# Serum metabolites of juvenile Nile tilapia on a normal control diet (LC-MS, positive ion mode)

Serum was collected from juvenile Nile tilapia fed a normal control diet for 10 weeks and fasted overnight before sampling. Polar metabolites were extracted with methanol and water and measured by untargeted reverse-phase liquid chromatography–mass spectrometry in positive ion mode. These fish are the reference group of a study on a high-carbohydrate diet and a probiotic Lactobacillus plantarum strain in tilapia.

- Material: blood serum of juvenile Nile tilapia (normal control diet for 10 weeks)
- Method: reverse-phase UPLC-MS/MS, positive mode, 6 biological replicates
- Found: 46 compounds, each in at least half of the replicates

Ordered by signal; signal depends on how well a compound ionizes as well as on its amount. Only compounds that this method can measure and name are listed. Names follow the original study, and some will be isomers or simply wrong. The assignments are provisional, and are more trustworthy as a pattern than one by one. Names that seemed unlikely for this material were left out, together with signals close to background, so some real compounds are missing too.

1. Leucine
2. Guanosine
3. Isoleucine
4. Choline
5. Tryptophan
6. Lysine
7. 4-Hydroxyproline
8. Sphinganine
9. Histidine
10. Methionine sulfoxide
11. Pipecolic acid
12. Cytidine
13. N6,N6,N6-Trimethyllysine
14. Threonine
15. Glutamine
16. Xanthine
17. Dimethylglycine
18. 5'-Methylthioadenosine
19. Urocanic acid
20. Glutamic acid
21. Pyridoxine
22. Ornithine
23. Kynurenine
24. Glycerol 3-phosphate
25. LPC 16:0
26. Biliverdin
27. CAR 3:0
28. 4-Pyridoxic acid
29. Cortisol
30. Deoxyinosine
31. Carnitine
32. CAR 16:0
33. Methionine
34. Glutathione
35. Thymine
36. CAR 4:0
37. S-Adenosylhomocysteine
38. Gly-Leu
39. Asparagine
40. Ureidopropionic acid
41. 5-Hydroxyindoleacetic acid
42. Biotin
43. CAR 8:0
44. CAR 10:0
45. Cortisone
46. Taurocholic acid

Leucine heads the list, followed by guanosine, the other branched-chain amino acid isoleucine, and choline, with tryptophan also prominent. Further down, free carnitine and a series of short- and long-chain acylcarnitines appear at low intensity, along with the steroid hormones cortisol and cortisone. Intensities in positive mode depend strongly on how readily each compound takes up a proton, so ranks are not a direct measure of concentration.